## TG 49:0

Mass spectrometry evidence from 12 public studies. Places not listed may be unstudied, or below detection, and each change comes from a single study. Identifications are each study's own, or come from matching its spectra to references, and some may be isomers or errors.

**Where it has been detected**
- blood plasma (Homo sapiens)  4 studies
- young adult (Caenorhabditis elegans)  1 study
- heart left ventricle (Homo sapiens)  1 study
- urine (Homo sapiens)  1 study
- breast milk (Homo sapiens)  1 study
- esophageal squamous cell carcinoma cells (Homo sapiens)  1 study
- OVCAR-8 cells (Homo sapiens)  1 study
- blood serum (Homo sapiens)  1 study
- monocyte-derived macrophages (Homo sapiens with Mycobacterium tuberculosis)  1 study